**TG 54:2**

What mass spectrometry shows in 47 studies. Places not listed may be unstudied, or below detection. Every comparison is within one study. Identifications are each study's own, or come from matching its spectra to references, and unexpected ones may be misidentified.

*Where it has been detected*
- blood plasma (Homo sapiens)  9 studies
- blood serum (Homo sapiens)  2 studies
- whole body (Anopheles coluzzii with Plasmodium falciparum)  1 study
- young adult (Caenorhabditis elegans)  1 study
- seed (Chenopodium album)  1 study
- seed (Chenopodium formosanum)  1 study
- seed (Chenopodium quinoa)  1 study
- kidney marrow (Danio rerio)  1 study
- blood plasma (Gadus morhua)  1 study
- peripheral blood mononuclear cells (Homo sapiens)  1 study
- blood (Homo sapiens)  1 study
- Huh7 cells (Homo sapiens)  1 study
- HEK293T cells (Homo sapiens)  1 study
- skeletal muscle (Homo sapiens)  1 study
- heart left ventricle (Homo sapiens)  1 study
- breast cancer cell lines (Homo sapiens)  1 study
- neuroblastoma PDX-derived organoid cells (Homo sapiens)  1 study
- urine (Homo sapiens)  1 study
- breast milk (Homo sapiens)  1 study
- SH-SY5Y cells (Homo sapiens)  1 study
- colorectal cancer organoids (Homo sapiens)  1 study
- THP-1 macrophages (Homo sapiens)  1 study
- esophageal squamous cell carcinoma cells (Homo sapiens)  1 study
- OVCAR-8 cells (Homo sapiens)  1 study
- monocyte-derived macrophages (Homo sapiens with Mycobacterium tuberculosis)  1 study
- embryonic fibroblasts (Mus musculus)  1 study
- gastrocnemius muscle (Mus musculus)  1 study
- C2C12 cells (Mus musculus)  1 study
- heart (Mus musculus)  1 study
- inner ear (Mus musculus)  1 study
- blood plasma (Mus musculus)  1 study
- brown adipose tissue (Mus musculus)  1 study
- bone marrow-derived megakaryocytes (Mus musculus)  1 study
- liver (Mus musculus)  1 study
- left ventricle (Papio anubis)  1 study
- cultured cells (Saccharomyces cerevisiae)  1 study
- cultured cells (Schizosaccharomyces pombe)  1 study
- leaf (Solanum lycopersicum)  1 study
- fruit pericarp (Solanum lycopersicum)  1 study
- ocean water column (microbial community)  1 study

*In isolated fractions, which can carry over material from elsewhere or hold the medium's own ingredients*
- liver, microsomes (Gadus morhua)  1 study
- Huh7 cells, Golgi apparatus (Homo sapiens)  1 study
- blood plasma, very-low-density lipoproteins (Homo sapiens)  1 study
- brain, synaptic junctions (Mus musculus)  1 study

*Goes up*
- 4 h after high-carbohydrate breakfast vs fasted baseline — blood plasma of healthy adult volunteers — 1.6x (n=10)
- 9 h into high-carbohydrate meal feeding vs fasted baseline — blood plasma of healthy adult volunteers — 2.4x (n=9)
- day 3 vs day 1 of megakaryocyte differentiation — megakaryocytes differentiated in culture with thrombopoietin from bone marrow cells of C57BL/6J mice — 6.2x (n=3)
- day 7 vs day 1 of megakaryocyte differentiation — megakaryocytes differentiated in culture with thrombopoietin from bone marrow cells of C57BL/6J mice — 8.1x (n=3)
- day 7 thrombopoietin culture vs freshly isolated day 0 — megakaryocytes from bone marrow of C57BL/6J mice — 11x (n=3)

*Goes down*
- A769662 (8 h) vs DMSO — SV40 large T-immortalized mouse embryonic fibroblasts — 3.7x (n=3)
- A769662 plus erastin vs erastin alone (8 h) — SV40 large T-immortalized mouse embryonic fibroblasts — 2.6x (n=3)
- MMD knockout (empty vector) vs non-targeting control — human OVCAR-8 ovarian carcinoma cells — 1.7x (n=3)